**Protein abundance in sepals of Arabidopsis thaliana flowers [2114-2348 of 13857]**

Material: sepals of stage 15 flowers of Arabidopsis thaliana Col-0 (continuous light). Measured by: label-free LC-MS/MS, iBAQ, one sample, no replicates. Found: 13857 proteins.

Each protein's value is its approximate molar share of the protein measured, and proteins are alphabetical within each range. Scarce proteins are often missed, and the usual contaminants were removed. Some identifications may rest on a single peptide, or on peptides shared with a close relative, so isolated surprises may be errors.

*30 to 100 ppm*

| Gene | Name |
| --- | --- |
| 4CLL5 | Peroxisomal OPC-8:0-CoA ligase 1 |
| AAE13 | Malonate--CoA ligase |
| ABCI7 | Protein ABCI7, chloroplastic |
| ACT11 | Actin-11 |
| ADNT1 | Mitochondrial adenine nucleotide transporter ADNT1 |
| AGD5 | ADP-ribosylation factor GTPase-activating protein AGD5 |
| AOX1B | Ubiquinol oxidase 1b, mitochondrial |
| APX6 | Putative L-ascorbate peroxidase 6 |
| ARF3 | ADP-ribosylation factor 3 |
| ARP7 | Actin-related protein 7 |
| ASE2 | Amidophosphoribosyltransferase 2, chloroplastic |
| AT1G03220 |  |
| At1g09870 | Multiple inositol polyphosphate phosphatase 1 |
| At1g17030 | Uncharacterized protein At1g17030/F20D23_27 |
| At1g18720 | At1g18720/F6A14_17 |
| At1g21080 | At1g21080/T22I11_9 |
| At1g26320 | Zinc-binding dehydrogenase family protein |
| At1g26550 | Peptidyl-prolyl cis-trans isomerase |
| At1g26850 | Probable methyltransferase PMT2 |
| At1g29470 | Probable methyltransferase PMT24 |
| At1g50380 | Prolyl endopeptidase |
| At1g50450 | Saccharopine dehydrogenase NADP binding domain-containing protein |
| At1g54500 | At1g54500/F20D21_31 |
| At1g55160 | WAS/WASL-interacting family protein |
| At1g57770 | FAD/NAD(P)-binding oxidoreductase family protein |
| At1g63660 | GMP synthase [glutamine-hydrolyzing] |
| At1g65295 | Ubiquitin carboxyl-terminal hydrolase |
| At1g69460 | Transmembrane emp24 domain-containing protein p24delta10 |
| At1g71480 | Nuclear transport factor 2 (NTF2) family protein |
| At1g71840 | Transducin family protein / WD-40 repeat family protein |
| At1g75680 | Endoglucanase 10 |
| At1g76140 | Prolyl endopeptidase |
| At2g03420 | Uncharacterized protein At2g03420 |
| AT2G04039 |  |
| At2g20870 | Putative cell wall protein |
| At2g21390 | Coatomer subunit alpha-2 |
| At2g24580 | Probable sarcosine oxidase |
| At2g28680 | Cupin type-1 domain-containing protein |
| At2g33255 | Haloacid dehalogenase-like hydrolase domain-containing protein At2g33255 |
| At2g33845 | Expressed protein |
| At2g35605 | (thale cress) hypothetical protein |
| At2g47010 | Calcium/calcium/calmodulin-dependent Serine/Threonine-kinase |
| At3g01130 | ATP synthase E chain |
| At3g02200 | Eukaryotic translation initiation factor 3 subunit M |
| At3g02760 | Histidine--tRNA ligase, cytoplasmic |
| At3g03440 | ARM repeat superfamily protein |
| At3g11400 | Eukaryotic translation initiation factor 3 subunit like protein |
| At3g14920 | Peptide N-acetyl-beta-D-glucosaminyl asparaginase amidase A N-terminal domain-containing protein |
| At3g15110 | At3g15110 |
| At3g18860 | Transducin family protein / WD-40 repeat family protein |
| At3g19340 | Aminopeptidase (DUF3754) |
| At3g27570 | AT3g27570/MMJ24_12 |
| At3g47560 | Alpha/beta-Hydrolases superfamily protein |
| At3g55430 | glucan endo-1,3-beta-D-glucosidase |
| At3g60340 | Palmitoyl-protein thioesterase 1 |
| At3g60450 | Phosphoglycerate mutase family protein |
| At3g60810 | (thale cress) hypothetical protein |
| At3g62110 | AT3g62110 |
| At3g62730 | Desiccation-like protein |
| At4g01870 | TolB protein-like protein |
| At4g02370 | AT4g02370 protein |
| AT4G14420 |  |
| At4g16800 | Probable enoyl-CoA hydratase 2, mitochondrial |
| AT4G17720 |  |
| At4g24330 | At4g24330 |
| At4g33360 | Uncharacterized protein At4g33360 |
| At4g35360 | Pantothenate kinase |
| At5g02050 | At5g02050 |
| At5g02890 | HXXXD-type acyl-transferase family protein |
| At5g04420 | Acyl-CoA-binding domain-containing protein |
| At5g07830 | Heparanase-like protein 1 |
| At5g10780 | ER membrane protein complex subunit 4 |
| AT5G15140 |  |
| At5g15320 | ATP synthase E chain |
| At5g15910 | NAD(P)-binding Rossmann-fold superfamily protein |
| At5g16400 | Thioredoxin F2, chloroplastic |
| At5g18970 | (thale cress) hypothetical protein |
| At5g21060 | Homoserine dehydrogenase |
| At5g22860 | AT5G22860 protein |
| At5g25770 | Alpha/beta-Hydrolases superfamily protein |
| At5g46070 | Uncharacterized protein At5g46070 |
| At5g48790 | LOW PSII ACCUMULATION protein (DUF1995) |
| At5g52970 | Thylakoid lumenal 15.0 kDa protein 2, chloroplastic |
| AT5G54760 |  |
| At5g55530 | (thale cress) hypothetical protein |
| At5g56260 | Putative 4-hydroxy-4-methyl-2-oxoglutarate aldolase 3 |
| At5g57170 | L-dopachrome isomerase |
| At5g57700 | Sialidase domain-containing protein |
| At5g64380 | fructose-bisphosphatase |
| At5g66420 | AT5g66420/K1F13_7 |
| ATR2 | NADPH--cytochrome P450 reductase 2 |
| ATS1 | Glycerol-3-phosphate acyltransferase, chloroplastic |
| BCA5 | Beta carbonic anhydrase 5, chloroplastic |
| BCAT3 | Branched-chain-amino-acid aminotransferase 3, chloroplastic |
| BDX | Protein BIIDXI |
| BGLU42 | Beta-glucosidase 42 |
| BIP1 | Heat shock 70 kDa protein BIP1 |
| CAR7 | Protein C2-DOMAIN ABA-RELATED 7 |
| CPN60B2 | Chaperonin 60 subunit beta 2, chloroplastic |
| CRWN1 | Protein CROWDED NUCLEI 1 |
| CSN3 | COP9 signalosome complex subunit 3 |
| CSN5A | COP9 signalosome complex subunit 5a |
| CSY3 | Citrate synthase 3, peroxisomal |
| CWINV2 | Beta-fructofuranosidase, insoluble isoenzyme CWINV2 |
| CXXS1 | Thioredoxin-like protein CXXS1 |
| CYB561A | Transmembrane ascorbate ferrireductase 1 |
| CYCLASE2 | Cyclase-like protein 2 |
| CYP21-4 | Peptidyl-prolyl cis-trans isomerase CYP21-4 |
| CYTC-2 | Cytochrome c-2 |
| DRT100 | DNA damage-repair/toleration protein DRT100 |
| ECHIA | Probable enoyl-CoA hydratase 1, peroxisomal |
| ECR1 | NEDD8-activating enzyme E1 catalytic subunit |
| EIF(ISO)4G1 | Eukaryotic translation initiation factor isoform 4G-1 |
| EMB2731 | ER membrane protein complex subunit 8/9 homolog |
| ENODL13 | Early nodulin-like protein 13 |
| ERF1-2 | Eukaryotic peptide chain release factor subunit 1-2 |
| EXL2 | Protein EXORDIUM-like 2 |
| EXL6 | GDSL esterase/lipase EXL6 |
| FAAH | Fatty acid amide hydrolase |
| FAB2 | Stearoyl-[acyl-carrier-protein] 9-desaturase 7, chloroplastic |
| FKBP20-2 | Peptidyl-prolyl cis-trans isomerase FKBP20-2, chloroplastic |
| FOLD4 | Bifunctional protein FolD 4, chloroplastic |
| FTIP4 | FT-interacting protein 4 |
| GATA | Glutamyl-tRNA(Gln) amidotransferase subunit A, chloroplastic/mitochondrial |
| GET3B | ATPase GET3B |
| GGR | Heterodimeric geranylgeranyl pyrophosphate synthase small subunit, chloroplastic |
| GLN1-4 | Glutamine synthetase cytosolic isozyme 1-4 |
| GLP10 | Germin-like protein subfamily 2 member 4 |
| GLU2 | Ferredoxin-dependent glutamate synthase 2, chloroplastic |
| GPP1 | (DL)-glycerol-3-phosphatase 1, mitochondrial |
| GRP17 | Tapetal oleosin GRP-17 |
| GRXS14 | Monothiol glutaredoxin-S14, chloroplastic |
| GRXS17 | Monothiol glutaredoxin-S17 |
| GSTF6 | Glutathione S-transferase F6 |
| GSTU13 | Glutathione S-transferase U13 |
| HO1 | Heme oxygenase 1, chloroplastic |
| HOZ | Non-canonical heme oxygenase HOZ, chloroplastic |
| HSP90-6 | Heat shock protein 90-6, mitochondrial |
| IGPS | Indole-3-glycerol phosphate synthase, chloroplastic |
| IMDH2 | 3-isopropylmalate dehydrogenase 2, chloroplastic |
| KEA1 | K(+) efflux antiporter 1, chloroplastic |
| LACS7 | Long chain acyl-CoA synthetase 7, peroxisomal |
| LGALDH | L-galactose dehydrogenase |
| LHCA5 | Photosystem I chlorophyll a/b-binding protein 5, chloroplastic |
| LSF1 | Phosphoglucan phosphatase LSF1, chloroplastic |
| LSF2 | Phosphoglucan phosphatase LSF2, chloroplastic |
| MAP65-1 | 65-kDa microtubule-associated protein 1 |
| MEE23 | Monolignol oxidoreductase AtBBE-like 15 |
| MPK3 | Mitogen-activated protein kinase 3 |
| MPK6 | Mitogen-activated protein kinase 6 |
| MRF3 | MA3 DOMAIN-CONTAINING TRANSLATION REGULATORY FACTOR 3 |
| MSI1 | Histone-binding protein MSI1 |
| MTK | Methylthioribose kinase |
| MTX1 | Mitochondrial outer membrane import complex protein METAXIN |
| NBP35 | Cytosolic Fe-S cluster assembly factor NBP35 |
| NCA1 | Protein NCA1 |
| ndhJ | NAD(P)H-quinone oxidoreductase subunit J, chloroplastic |
| NHL10 | NDR1/HIN1-like protein 10 |
| NMT1 | Phosphoethanolamine N-methyltransferase 1 |
| NMT2 | Phosphoethanolamine N-methyltransferase 2 |
| NPF6.4 | Protein NRT1/ PTR FAMILY 6.4 |
| NQR |  |
| NRP1 | NAP1-related protein 1 |
| OFUT14 | O-fucosyltransferase 14 |
| OST3B | Probable dolichyl-diphosphooligosaccharide--protein glycosyltransferase subunit 3B |
| OTU2 | OVARIAN TUMOR DOMAIN-containing deubiquitinating enzyme 2 |
| PAE3 | Pectin acetylesterase 3 |
| PBD1 | Proteasome subunit beta type-2-A |
| PCBER1 | Phenylcoumaran benzylic ether reductase 1 |
| PDAT1 | Phospholipid:diacylglycerol acyltransferase 1 |
| PFK3 | ATP-dependent 6-phosphofructokinase 3 |
| PFP-ALPHA2 | Pyrophosphate--fructose 6-phosphate 1-phosphotransferase subunit alpha 2 |
| PGL3 | 6-phosphogluconolactonase 3, chloroplastic |
| PIP | Proline iminopeptidase |
| PLT5 | Polyol transporter 5 |
| PME5 | Pectinesterase 5 |
| PNP1 | Polyribonucleotide nucleotidyltransferase 1, chloroplastic |
| PP2A1 | Serine/threonine-protein phosphatase PP2A-1 catalytic subunit |
| PPH1 | Protein phosphatase 2C 57 |
| PPOX2 | Protoporphyrinogen oxidase 2, chloroplastic/mitochondrial |
| PSL4 | Glucosidase 2 subunit beta |
| PTAC5 | Protein disulfide isomerase pTAC5, chloroplastic |
| PUR5 | Phosphoribosylformylglycinamidine cyclo-ligase, chloroplastic |
| PUR7 | Phosphoribosylaminoimidazole-succinocarboxamide synthase, chloroplastic |
| PVA12 | Vesicle-associated protein 1-2 |
| PXG7 | Probable peroxygenase 7 |
| PYRB | Aspartate carbamoyltransferase, chloroplastic |
| RABA2C | Ras-related protein RABA2c |
| RABA4A | Ras-related protein RABA4a |
| RABG3E | Ras-related protein RABG3e |
| RAE1 | Protein RAE1 |
| RANBP1C | Ran-binding protein 1 homolog c |
| RD29A | Low-temperature-induced 78 kDa protein |
| RH35 | DEAD-box ATP-dependent RNA helicase 35 |
| RHM1 | Trifunctional UDP-glucose 4,6-dehydratase/UDP-4-keto-6-deoxy-D-glucose 3,5-epimerase/UDP-4-keto-L-rhamnose-reductase RHM1 |
| RIN1 | RuvB-like protein 1 |
| RPL19C | Large ribosomal subunit protein eL19y |
| rpl32 | Large ribosomal subunit protein bL32c |
| RPN9B | 26S proteasome non-ATPase regulatory subunit 13 homolog B |
| RPP1A | Large ribosomal subunit protein P1w |
| RPP2E | Large ribosomal subunit protein P2v |
| RPS31 | Small ribosomal subunit protein bTHXc |
| RSZ22 | Serine/arginine-rich splicing factor RSZ22 |
| RZ1A | Glycine-rich RNA-binding protein RZ1A |
| SBT1.2 | Subtilisin-like protease SBT1.2 |
| SDR | Tropinone reductase homolog At2g29360 |
| SEC221 | 25.3 kDa vesicle transport protein SEC22-1 |
| SIP1-1 | Aquaporin SIP1-1 |
| SMT1 | Cycloartenol-C-24-methyltransferase |
| SNX1 | Sorting nexin 1 |
| SOQ1 | Protein SUPPRESSOR OF QUENCHING 1, chloroplastic |
| SPHK2 | Sphingosine kinase 2 |
| SPR1 | Protein SPIRAL1 |
| SPS4 | Sucrose-phosphate synthase 4 |
| SSL11 | Protein STRICTOSIDINE SYNTHASE-LIKE 11 |
| STL2P | SEC12-like protein 2 |
| SUR1 | S-alkyl-thiohydroximate lyase SUR1 |
| SYNO | Asparagine--tRNA ligase, chloroplastic/mitochondrial |
| SYP22 | Syntaxin-22 |
| SYT5 | Synaptotagmin-5 |
| TET8 | Tetraspanin-8 |
| TGD5 | Protein TRIGALACTOSYLDIACYLGLYCEROL 5, chloroplastic |
| TIM8 | Mitochondrial import inner membrane translocase subunit TIM8 |
| TMN7 | Transmembrane 9 superfamily member 7 |
| TOL9 | TOM1-like protein 9 |
| TOM20-2 | Mitochondrial import receptor subunit TOM20-2 |
| TUBB9 | Tubulin beta-9 chain |
| UBC13 | Ubiquitin-conjugating enzyme E2 13 |
| UGGT | UDP-glucose:glycoprotein glucosyltransferase |
| UGLYAH | (S)-ureidoglycine aminohydrolase |
| UGT87A1 | UDP-glycosyltransferase 87A1 |
| UGT89C1 | Flavonol 7-O-rhamnosyltransferase |
| VPS26B | Vacuolar protein sorting-associated protein 26B |
| VPS32.2 | Vacuolar protein sorting-associated protein 32 homolog 2 |
| XPO1 | Protein EXPORTIN 1A |